**Serum metabolites of wild-type C57BL/6J mice on a high-fat diet, HILIC LC-MS negative ion mode**

Male C57BL/6J mice were fed a 60% fat diet from eight weeks of age and given water by daily gavage for 10 weeks. They were the wild-type controls in a study of the ApcMin/+ intestinal adenoma model. Serum was profiled by untargeted HILIC liquid chromatography-mass spectrometry in negative ion mode.

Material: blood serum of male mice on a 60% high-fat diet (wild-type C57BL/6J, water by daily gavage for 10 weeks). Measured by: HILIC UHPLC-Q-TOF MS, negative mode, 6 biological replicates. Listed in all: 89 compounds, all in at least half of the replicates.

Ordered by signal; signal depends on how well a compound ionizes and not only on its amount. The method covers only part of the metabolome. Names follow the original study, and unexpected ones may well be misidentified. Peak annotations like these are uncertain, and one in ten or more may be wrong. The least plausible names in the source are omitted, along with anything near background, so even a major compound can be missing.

rank	compound
1	Palmitic acid
2	Linoleic acid
3	PI 18:0_20:4
4	Palmitoleic acid
5	Taurine
6	Indoxyl sulfate
7	Arachidonic acid
8	Cholesterol sulfate
9	Lactic acid
10	PE 18:0_18:2
11	Docosahexaenoic acid
12	Myristic acid
13	PE P-16:0/22:6
14	PI 36:4
15	PE P-18:0/22:6
16	Glutamine
17	PE P-16:0/20:4
18	PI 38:5
19	PE 16:0_20:4
20	PI 34:2
21	LPE 18:2
22	FA 20:2
23	Pyruvic acid
24	PE 16:0_18:2
25	Lauric acid
26	PI 18:0_22:6
27	3-Hydroxybutyric acid
28	Pentadecanoic acid
29	EPA
30	Histidine
31	3-Hydroxymyristic acid
32	Phenylalanine
33	9-HODE
34	3-Hydroxydodecanoic acid
35	3-Methyl-2-oxobutanoic acid
36	Arachidic acid
37	3-Hydroxydecanoic acid
38	p-Cresol
39	Taurocholic acid
40	myo-Inositol
41	Taurochenodeoxycholic acid
42	Glucuronic acid
43	PI 38:6
44	Pantothenic acid
45	1,5-Anhydroglucitol
46	Malic acid
47	Glycerophosphoethanolamine
48	alpha-Tocopherol
49	Gluconic acid
50	Xanthine
51	2-Hydroxybutyric acid
52	Isobutyrylglycine
53	Citrulline
54	FA 24:1
55	12,13-DiHOME
56	Anserine
57	Glycerophosphoric acid
58	Deoxycholic acid
59	Uric acid
60	3-Hydroxyoctanoic acid
61	Isovalerylglycine
62	Threonic acid
63	LPC O-16:0
64	Adenine
65	Indole-3-propionic acid
66	2-Hydroxy-3-methylbutyric acid
67	Cer 18:1;O2/16:0
68	PC 18:0_18:1
69	Hippuric acid
70	9,10-DiHOME
71	Cytidine
72	13-OxoODE
73	Inosine
74	Methionine sulfoxide
75	Cer 18:1;O2/18:0
76	N-Acetylaspartic acid
77	Asparagine
78	Kynurenic acid
79	SM 40:1;O2
80	Daidzein 4'-sulfate
81	N6-Acetyllysine
82	Phenyllactic acid
83	Orotic acid
84	Cer 18:1;O2/24:1
85	Deoxyinosine
86	Citric acid
87	SM 42:3;O2
88	Cer 18:1;O2/22:0
89	Urocanic acid

Free fatty acids (palmitic, linoleic, palmitoleic, arachidonic and docosahexaenoic acids) and phosphatidylinositol and phosphatidylethanolamine species rank highest, as expected for serum lipids that ionize well in negative mode. Gut microbial products such as indoxyl sulfate, p-cresol, indole-3-propionic acid and hippuric acid are detected. Ranks reflect signal intensity, which depends strongly on how readily each compound ionizes.